**Glu-Arg**

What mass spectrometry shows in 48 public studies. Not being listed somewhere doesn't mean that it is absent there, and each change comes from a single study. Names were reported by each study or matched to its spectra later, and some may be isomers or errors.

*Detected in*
- liver (Mus musculus) | 6 studies
- feces (Homo sapiens) | 2 studies
- blood serum (Mus musculus) | 2 studies
- intestinal contents (Acrossocheilus fasciatus) | 1 study
- cultured cells (Bacillus siamensis) | 1 study
- whole larva (Bombyx mori) | 1 study
- jejunum (Bos grunniens) | 1 study
- jejunum (Bos grunniens with Escherichia coli) | 1 study
- jejunum (Bos grunniens with Escherichia coli with Pediococcus pentosaceus) | 1 study
- jejunal contents (Bos taurus) | 1 study
- leaf (Camellia sinensis) | 1 study
- cultured cells (Chlorella) | 1 study
- cultured cells (Chromochloris zofingiensis) | 1 study
- root (Cucurbita pepo) | 1 study
- hindgut (Cyprinus carpio) | 1 study
- hindgut (Cyprinus carpio with Aeromonas hydrophila) | 1 study
- intestinal contents (Cyprinus carpio) | 1 study
- larva (Danio rerio) | 1 study
- cecal contents (Gallus gallus) | 1 study
- jejunal contents (Gallus gallus) | 1 study
- cultured cells (Hannaella zeae) | 1 study
- blood serum (Homo sapiens) | 1 study
- stomach (Homo sapiens) | 1 study
- saliva (Homo sapiens) | 1 study
- left atrial appendage (Homo sapiens) | 1 study
- gastric cancer cell lines (Homo sapiens) | 1 study
- semen (Homo sapiens) | 1 study
- cultured cells (Komagataella phaffii) | 1 study
- colon (Mus musculus) | 1 study
- BV-2 cells (Mus musculus) | 1 study
- tumor-associated macrophages (Mus musculus) | 1 study
- feces (Mus musculus) | 1 study
- intestinal contents (Mus musculus) | 1 study
- intestinal contents (Mus musculus with Escherichia coli) | 1 study
- colon contents (Mus musculus) | 1 study
- longissimus dorsi muscle (Ovis aries) | 1 study
- rhizome (Paris fargesii) | 1 study
- rhizome (Paris forrestii) | 1 study
- rhizome (Paris polyphylla var. yunnanensis) | 1 study
- cultured cells (Pseudomonas aeruginosa) | 1 study
- intestine (Seriola dumerili) | 1 study
- midgut (Sesamia inferens) | 1 study
- intestinal contents (Siniperca chuatsi) | 1 study
- cultured cells (Streptomyces virginiae) | 1 study
- seed (Vicia faba) | 1 study

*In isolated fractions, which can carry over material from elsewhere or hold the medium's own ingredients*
- cultured cells, culture medium (Lacticaseibacillus rhamnosus) | 1 study
- cultured cells, extracellular vesicles (Shewanella oneidensis) | 1 study
- synthetic bacterial community culture, culture medium (microbial community) | 1 study

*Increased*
- 45 vs 30 days after anthesis, grain cultivar QiDou No.2 — developing seeds of Vicia faba — 27x (n=6)
- 45 vs 30 days after anthesis, vegetable cultivar TongCanXian No.7 — developing seeds of Vicia faba — 490x (n=6)
- vegetable cultivar TongCanXian No.7 vs grain cultivar QiDou No.2, both at 45 days after anthesis — developing seeds of Vicia faba — 2.3x (n=6)

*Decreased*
- vegetable cultivar TongCanXian No.7 vs grain cultivar QiDou No.2, both at 30 days after anthesis — developing seeds of Vicia faba — 5.8x (n=6)